**Rabbit plasma metabolites 8 min after intravenous Nitroproston versus saline**

Rabbits received Nitroproston (0.25 mg/kg) or saline into the ear vein, and plasma drawn 8 minutes later was profiled by untargeted reverse-phase LC-MS. Nitroproston carries a prostaglandin E2 moiety and a nitric oxide-donating glyceryl dinitrate fragment and is aimed at asthma and obstructive bronchitis.

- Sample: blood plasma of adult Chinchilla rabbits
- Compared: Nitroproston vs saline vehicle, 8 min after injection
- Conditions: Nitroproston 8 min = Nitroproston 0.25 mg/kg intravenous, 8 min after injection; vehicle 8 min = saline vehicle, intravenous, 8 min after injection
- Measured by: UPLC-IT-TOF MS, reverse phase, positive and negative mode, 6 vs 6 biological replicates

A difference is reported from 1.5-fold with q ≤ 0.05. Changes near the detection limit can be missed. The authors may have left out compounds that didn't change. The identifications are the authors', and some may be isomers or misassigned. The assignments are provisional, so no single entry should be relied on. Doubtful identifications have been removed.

Of 8 compounds tested, 2 were higher and 5 lower in “Nitroproston 8 min” than in “vehicle 8 min”.

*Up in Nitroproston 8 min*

| Name | Fold change | Consistent replicates |
| --- | --- | --- |
| 2-Aminoadipic acid | 8.6-fold | 6/6 |
| Corticosterone | 2.9-fold | 6/6 |

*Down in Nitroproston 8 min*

| Name | Fold change | Consistent replicates |
| --- | --- | --- |
| Ursodeoxycholic acid | 4.5-fold | 6/6 |
| 12-Ketodeoxycholic acid | 3.9-fold | 6/6 |
| Phytosphingosine | 3.1-fold | 4/4 |
| CAR 18:1 | 2.6-fold | 4/4 |
| Xanthine | 2.6-fold | 6/6 |

2-Aminoadipic acid rises about ninefold and corticosterone about threefold, while ursodeoxycholic and 12-ketodeoxycholic acids, phytosphingosine, oleoylcarnitine and xanthine fall. The annotations are putative, and only a small preselected feature set was reported.